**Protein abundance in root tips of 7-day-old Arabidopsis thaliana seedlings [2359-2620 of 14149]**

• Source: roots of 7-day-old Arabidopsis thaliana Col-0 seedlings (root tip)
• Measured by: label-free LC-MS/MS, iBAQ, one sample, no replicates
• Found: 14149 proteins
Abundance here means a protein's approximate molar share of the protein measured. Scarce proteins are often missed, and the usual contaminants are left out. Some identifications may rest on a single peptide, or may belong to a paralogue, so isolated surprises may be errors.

CID11 (Polyadenylate-binding protein-interacting protein 11): 62 ppm; At2g19680 (Copia-like retroelement pol polyprotein): 62 ppm; IBR3 (Probable acyl-CoA dehydrogenase IBR3): 62 ppm; BXL7 (Probable beta-D-xylosidase 7): 61 ppm; ABCG37 (ABC transporter G family member 37): 61 ppm; HXK2 (Hexokinase-2): 61 ppm; AGD8 (Probable ADP-ribosylation factor GTPase-activating protein AGD8): 61 ppm; At1g19880 (Regulator of chromosome condensation (RCC1) family protein): 61 ppm; At4g12340 (AT4g12340/T4C9_180): 61 ppm; At1g27530 (Ubiquitin-fold modifier-conjugating enzyme 1): 61 ppm; ZIP2 (Zinc transporter 2): 61 ppm; FATA2 (Oleoyl-acyl carrier protein thioesterase 2, chloroplastic): 61 ppm; PRA1F4 (PRA1 family protein F4): 61 ppm; CIA1 (Protein CIA1): 61 ppm; FC1 (Ferrochelatase-1, chloroplastic/mitochondrial): 61 ppm; AT1G25260: 61 ppm; HON5: 61 ppm.
ABCI6 (ABC transporter I family member 6, chloroplastic): 61 ppm; At5g46070 (Uncharacterized protein At5g46070): 61 ppm; XCP2 (Cysteine protease XCP2): 61 ppm; At1g29320 (At1g29320): 61 ppm; At2g17340 (Damage-control phosphatase At2g17340): 61 ppm; RPN13 (26S proteasome regulatory subunit RPN13): 61 ppm; SPR1 (Protein SPIRAL1): 61 ppm; LRX2 (Leucine-rich repeat extensin-like protein 2): 61 ppm; At5g62290 (Chloride conductance regulatory protein ICln): 61 ppm; EXLA1 (Expansin-like A1): 61 ppm; HSBP (Heat shock factor-binding protein): 61 ppm; UBC4 (Ubiquitin-conjugating enzyme E2 4): 61 ppm; AT4G22720: 61 ppm; PDF2.2 (Defensin-like protein 2): 61 ppm; At5g28740 (Uncharacterized protein): 61 ppm; HPAT1 (Hydroxyproline O-arabinosyltransferase 1): 61 ppm; TFIIB1 (Transcription initiation factor IIB-1): 60 ppm.
At2g37500 (Arginine biosynthesis bifunctional protein ArgJ, chloroplastic): 60 ppm; GAE6 (UDP-glucuronate 4-epimerase 6): 60 ppm; At2g23540 (GDSL esterase/lipase At2g23540): 60 ppm; At1g69250 (Uncharacterized protein): 60 ppm; KEA2 (K(+) efflux antiporter 2, chloroplastic): 60 ppm; CARK1 (Receptor-like cytoplasmic kinase 1): 60 ppm; TPLATE (Protein TPLATE): 60 ppm; At5g64460 (Phosphoglycerate mutase-like protein 1): 60 ppm; At5g19240 (Uncharacterized GPI-anchored protein At5g19240): 60 ppm; At5g37475 (Eukaryotic translation initiation factor 3 subunit J): 60 ppm; PUB1 (Probable ubiquitin conjugation factor E4): 60 ppm; At5g11240 (Uncharacterized protein At5g11240): 60 ppm; AT5G16660: 60 ppm; PER51 (Peroxidase 51): 60 ppm; SKIP (SNW/SKI-interacting protein): 60 ppm; GSTL3 (Glutathione S-transferase L3): 60 ppm; DHDPS2 (4-hydroxy-tetrahydrodipicolinate synthase 2, chloroplastic): 60 ppm.
TIP41L (TIP41-like protein): 60 ppm; CP1 (Calcium-binding protein CP1): 60 ppm; CSLE1 (Cellulose synthase-like protein E1): 60 ppm; At1g77550 (At1g77550): 60 ppm; At2g40020 (Nucleolar histone methyltransferase-related protein): 60 ppm; At3g04480 (Diphthine--ammonia ligase): 60 ppm; At1g43860 (At1g43860): 60 ppm; At4g11790 (Uncharacterized protein AT4g11790): 60 ppm; At5g18400 (Anamorsin homolog): 60 ppm; PMP: 60 ppm; At3g07300 (Translation initiation factor eIF2B subunit beta): 60 ppm; At2g20280 (Zinc finger CCCH domain-containing protein 21): 60 ppm; At3g46220 (E3 UFM1-protein ligase 1 homolog): 59 ppm; PHB4 (Prohibitin-4, mitochondrial): 59 ppm; ECI2 (Enoyl-CoA delta isomerase 2, peroxisomal): 59 ppm; NTR1 (Thioredoxin reductase 1, mitochondrial): 59 ppm; PRR1 (Pinoresinol reductase 1): 59 ppm.
At5g24260 (At5g24260): 59 ppm; PUMY (Pseudouridine-5'-phosphate glycosidase): 59 ppm; AT1G15140: 59 ppm; SOT8 (Cytosolic sulfotransferase 8): 59 ppm; ACCT1 (Acetyl-CoA acetyltransferase 1): 59 ppm; UBP1A (Oligouridylate-binding protein 1A): 59 ppm; RRP5 (rRNA biogenesis protein RRP5): 59 ppm; SKP1A (SKP1-like protein 1A): 59 ppm; AGD7 (ADP-ribosylation factor GTPase-activating protein AGD7): 59 ppm; AT5G64420: 59 ppm; IMPDH (Inosine-5'-monophosphate dehydrogenase 1): 59 ppm; IPS3 (Probable inositol 3-phosphate synthase isozyme 3): 59 ppm; At3g02420 (AT3g02420/F16B3_5): 59 ppm; AAE1 (Butanoate--CoA ligase AAE1): 59 ppm; AT3G07750: 59 ppm; ALY4 (THO complex subunit 4D): 59 ppm; At5g58640 ((thale cress) hypothetical protein): 59 ppm.
At5g14150 (DUF642 domain-containing protein): 58 ppm; SSRP1 (FACT complex subunit SSRP1): 58 ppm; At4g37210 (Tetratricopeptide SHNi-TPR domain-containing protein): 58 ppm; AHA11 (ATPase 11, plasma membrane-type): 58 ppm; At4g02480 (Uncharacterized protein At4g02480): 58 ppm; AT2G04280: 58 ppm; At5g25770 (Alpha/beta-Hydrolases superfamily protein): 58 ppm; RPN1B (26S proteasome non-ATPase regulatory subunit 2 homolog B): 58 ppm; At1g11930 (Pyridoxal phosphate homeostasis protein): 58 ppm; AT5G46020: 58 ppm; At2g33840 (Tyrosine--tRNA ligase 1, cytoplasmic): 58 ppm; HSP70-15 (Heat shock 70 kDa protein 15): 58 ppm; TRPA1 (Tryptophan synthase alpha chain): 58 ppm; INVB (Probable alkaline/neutral invertase B): 58 ppm; SLP2 (Shewanella-like protein phosphatase 2): 58 ppm; CYP708A2 (Cytochrome P450 708A2): 58 ppm; TUBB8 (Tubulin beta-8 chain): 58 ppm.
AT4G29260: 58 ppm; PLDGAMMA1 (Phospholipase D gamma 1): 58 ppm; At3g16350 (MYB transcription factor): 58 ppm; TRM112B (Multifunctional methyltransferase subunit TRM112 homolog B): 58 ppm; At3g06035 (Uncharacterized GPI-anchored protein At3g06035): 58 ppm; ALDH22A1 (Aldehyde dehydrogenase 22A1): 58 ppm; At4g09670 (Uncharacterized oxidoreductase At4g09670): 58 ppm; TMK4 (Receptor-like kinase TMK4): 58 ppm; NUDT1 (Nudix hydrolase 1): 58 ppm; CYP71 (Peptidyl-prolyl cis-trans isomerase CYP71): 58 ppm; At5g06060 (Tropinone reductase homolog At5g06060): 58 ppm; At5g22480 (Zinc finger ZPR1-type domain-containing protein): 58 ppm; At4g23590 (Probable aminotransferase TAT4): 58 ppm; RABF2B (Ras-related protein RABF2b): 58 ppm; BSK3 (Serine/threonine-protein kinase BSK3): 58 ppm; UGT75B1 (UDP-glycosyltransferase 75B1): 58 ppm; EXPA18 (Expansin-A18): 58 ppm.
PUX4 (Plant UBX domain-containing protein 4): 57 ppm; LACS8 (Long chain acyl-CoA synthetase 8): 57 ppm; CCS (Copper chaperone for superoxide dismutase, chloroplastic/cytosolic): 57 ppm; SUS1 (Sucrose synthase 1): 57 ppm; PME2 (Pectinesterase 2): 57 ppm; At1g14620 (Large ribosomal subunit protein mL46): 57 ppm; At5g57460 (AT5G57460 protein): 57 ppm; HISN2 (Histidine biosynthesis bifunctional protein hisIE, chloroplastic): 57 ppm; AT3G61540: 57 ppm; At2g01190 (AT2G01190 protein): 57 ppm; GAUT9 (Probable galacturonosyltransferase 9): 57 ppm; PSP (Phosphoserine phosphatase, chloroplastic): 57 ppm; UFD1: 57 ppm; AGD2 (Probable aldo-keto reductase 2): 57 ppm; EIF4B2 (Eukaryotic translation initiation factor 4B2): 57 ppm; At1g31850 (Probable methyltransferase PMT20): 57 ppm; At2g25355 (Ribosomal RNA-processing protein 40): 57 ppm.
AIH (Agmatine deiminase): 57 ppm; UGE1 (Bifunctional UDP-glucose 4-epimerase and UDP-xylose 4-epimerase 1): 57 ppm; ECH (Golgi apparatus membrane protein-like protein ECHIDNA): 57 ppm; At4g20460 (Probable UDP-arabinose 4-epimerase 3): 57 ppm; SDH2-2 (Succinate dehydrogenase [ubiquinone] iron-sulfur subunit 2, mitochondrial): 57 ppm; RS2Z33 (Serine/arginine-rich splicing factor RS2Z33): 57 ppm; DRP2A (Dynamin-2A): 57 ppm; PAT1 (Anthranilate phosphoribosyltransferase, chloroplastic): 57 ppm; SCPL29 (Serine carboxypeptidase-like 29): 57 ppm; SDP6 (Glycerol-3-phosphate dehydrogenase SDP6, mitochondrial): 57 ppm; CYS4 (Cysteine proteinase inhibitor 4): 56 ppm; FAAH (Fatty acid amide hydrolase): 56 ppm; ATRPAC42: 56 ppm; MFDX2 (Adrenodoxin-like protein 2, mitochondrial): 56 ppm; At3g07640 ((thale cress) hypothetical protein): 56 ppm; TPR1: 56 ppm; TIM8 (Mitochondrial import inner membrane translocase subunit TIM8): 56 ppm.
CSN8 (COP9 signalosome complex subunit 8): 56 ppm; CLPR3 (ATP-dependent Clp protease proteolytic subunit-related protein 3, chloroplastic): 56 ppm; TOPP1 (Serine/threonine-protein phosphatase PP1 isozyme 1): 56 ppm; At4g27640 (AT4G27640 protein): 56 ppm; NRP2 (NAP1-related protein 2): 56 ppm; At4g38890 (tRNA-dihydrouridine(47) synthase [NAD(P)(+)]-like): 56 ppm; At2g25670 ((thale cress) hypothetical protein): 56 ppm; At3g21140 (Pyridoxamine 5'-phosphate oxidase family protein): 56 ppm; DEK4 (DEK domain-containing chromatin-associated protein 4): 56 ppm; MPK4 (Mitogen-activated protein kinase 4): 56 ppm; RH21 (DEAD-box ATP-dependent RNA helicase 21): 56 ppm; BXL1 (Beta-D-xylosidase 1): 56 ppm; ISPD (2-C-methyl-D-erythritol 4-phosphate cytidylyltransferase, chloroplastic): 56 ppm; RPS16B (Small ribosomal subunit protein uS9y): 56 ppm; At5g21105 (L-ascorbate oxidase): 56 ppm; UGLYAH ((S)-ureidoglycine aminohydrolase): 56 ppm; FMOGS-OX5 (Flavin-containing monooxygenase FMO GS-OX5): 56 ppm.
FMOGS-OX4 (Flavin-containing monooxygenase FMO GS-OX4): 56 ppm; IPMS1 (2-isopropylmalate synthase 1, chloroplastic): 56 ppm; At3g26450 (Major latex protein, putative): 55 ppm; RIBA1 (Bifunctional riboflavin biosynthesis protein RIBA 1, chloroplastic): 55 ppm; At3g17160 (At3g17160): 55 ppm; ANN4 (Annexin D4): 55 ppm; GRF8 (14-3-3-like protein G-BOX factor 14 kappa): 55 ppm; RPS11B (Small ribosomal subunit protein uS17y): 55 ppm; At3g51330 (Eukaryotic aspartyl protease family protein): 55 ppm; UVR8 (Ultraviolet-B receptor UVR8): 55 ppm; CRWN1 (Protein CROWDED NUCLEI 1): 55 ppm; BCAT5 (Branched-chain-amino-acid aminotransferase 5, chloroplastic): 55 ppm; PRP31 (U4/U6 small nuclear ribonucleoprotein Prp31 homolog): 55 ppm; PFK7 (ATP-dependent 6-phosphofructokinase 7): 55 ppm; At2g25310 (ER membrane protein complex subunit-like protein (DUF2012)): 55 ppm; RH14 (DEAD-box ATP-dependent RNA helicase 14): 55 ppm; MRF1 (MA3 DOMAIN-CONTAINING TRANSLATION REGULATORY FACTOR 1): 55 ppm.
At5g22880 (Histone H2B.10): 55 ppm; AT5G17070: 55 ppm; VSR1 (Vacuolar-sorting receptor 1): 55 ppm; AT1G51850: 55 ppm; COB (Protein COBRA): 55 ppm; COG5 (Conserved oligomeric Golgi complex subunit 5): 55 ppm; OXA1L (Mitochondrial inner membrane protein OXA1-like): 55 ppm; ATG3 (Autophagy-related protein 3): 55 ppm; LTPG28 (Non-specific lipid transfer protein GPI-anchored 28): 55 ppm; OXA1 (Mitochondrial inner membrane protein OXA1): 55 ppm; TOL9 (TOM1-like protein 9): 55 ppm; PP2A1 (Serine/threonine-protein phosphatase PP2A-1 catalytic subunit): 55 ppm; RLP51 (Receptor-like protein 51): 54 ppm; MBF1B (Multiprotein-bridging factor 1b): 54 ppm; AT5G39600: 54 ppm; S-ACP-DES5 (Stearoyl-[acyl-carrier-protein] 9-desaturase 5, chloroplastic): 54 ppm; At2g38770 (Uncharacterized protein At2g38770): 54 ppm.
AED3 (Aspartyl protease AED3): 54 ppm; CSN6A (COP9 signalosome complex subunit 6a): 54 ppm; At4g24160 (1-acylglycerol-3-phosphate O-acyltransferase): 54 ppm; TOC159 (Translocase of chloroplast 159, chloroplastic): 54 ppm; At1g14210 (Uncharacterized protein): 54 ppm; OEP64 (Outer envelope protein 64, chloroplastic): 54 ppm; At3g02770 (Putative 4-hydroxy-4-methyl-2-oxoglutarate aldolase 1): 54 ppm; SR45 (Serine/arginine-rich splicing factor SR45): 54 ppm; HSP90-4 (Heat shock protein 90-4): 54 ppm; RPL10AB (Large ribosomal subunit protein uL1y): 54 ppm; 3BETAHSD/D1 (3beta-hydroxysteroid-dehydrogenase/decarboxylase isoform 1): 54 ppm; PP2AB1 (Serine/threonine protein phosphatase 2A 55 kDa regulatory subunit B alpha isoform): 54 ppm; SSL10 (Protein STRICTOSIDINE SYNTHASE-LIKE 10): 54 ppm; MEBL (Membrane protein of ER body-like protein): 54 ppm; SERGT1 (Peptidyl serine alpha-galactosyltransferase): 54 ppm; BGLU15 (Beta-glucosidase 15): 54 ppm; SUN1 (SUN domain-containing protein 1): 54 ppm.
At1g69030 (BSD domain-containing protein): 54 ppm; PDX2 (Probable pyridoxal 5'-phosphate synthase subunit PDX2): 54 ppm; AT5G43400: 54 ppm; AHASS2 (Acetolactate synthase small subunit 2, chloroplastic): 54 ppm; At2g34970 (Translation initiation factor eIF2B subunit epsilon): 54 ppm; FTSZ2-2 (Cell division protein FtsZ homolog 2-2, chloroplastic): 54 ppm; AT4G30996: 54 ppm; NSP3 (Thiohydroximate-O-sulfate sulfur/sulfate-lyase (nitrile-forming) NSP3): 54 ppm; At2g47540 (Pollen Ole e 1 allergen and extensin family protein): 54 ppm; At3g48410 (Alpha/beta-Hydrolases superfamily protein): 53 ppm; XXT5 (Probable xyloglucan 6-xylosyltransferase 5): 53 ppm; At2g32600 (At2g32600/T26B15.16): 53 ppm; At3g02740 (Peptidase A1 domain-containing protein): 53 ppm; RPS5B (Small ribosomal subunit protein uS7y): 53 ppm; CRT3 (Calreticulin-3): 53 ppm; At5g01210 (AT5g01210/F7J8_190): 53 ppm; At4g12600 (Ribosomal protein L7Ae/L30e/S12e/Gadd45 family protein): 53 ppm.
XEG113 (Arabinosyltransferase XEG113): 53 ppm; At5g15980 (Small ribosomal subunit protein mS81 (rPPR8)): 53 ppm; XTH17 (Probable xyloglucan endotransglucosylase/hydrolase protein 17): 53 ppm; LOG8 (Cytokinin riboside 5'-monophosphate phosphoribohydrolase LOG8): 53 ppm; BON2 (Protein BONZAI 2): 53 ppm; PRA1F3 (PRA1 family protein F3): 53 ppm; AT5G05520: 53 ppm; REIL2 (Cytoplasmic 60S subunit biogenesis factor REI1 homolog 2): 53 ppm; NPF8.3 (Protein NRT1/ PTR FAMILY 8.3): 53 ppm; U2AF35B (Splicing factor U2af small subunit B): 53 ppm; At4g25730 (Putative rRNA methyltransferase): 53 ppm; At3g19950 (E3 ubiquitin-protein ligase RING1-like): 53 ppm; At1g63010 (SPX domain-containing membrane protein At1g63010): 53 ppm; PEX7 (Peroxisome biogenesis protein 7): 53 ppm; At3g03980 (NADPH-dependent aldehyde reductase-like protein, chloroplastic): 53 ppm; At1g09150 ((thale cress) hypothetical protein): 53 ppm; KAI2 (Probable esterase KAI2): 53 ppm.
At3g20670 (Probable histone H2A.2): 53 ppm; THAS1 (Thalianol synthase 1): 53 ppm; At4g10140 ((thale cress) hypothetical protein): 53 ppm; BT1 (Adenine nucleotide transporter BT1, chloroplastic/mitochondrial): 53 ppm; CP29A (29 kDa ribonucleoprotein, chloroplastic): 53 ppm; SBT1.6 (Subtilisin-like protease SBT1.6): 53 ppm; G6PD3 (Glucose-6-phosphate 1-dehydrogenase 3, chloroplastic): 53 ppm.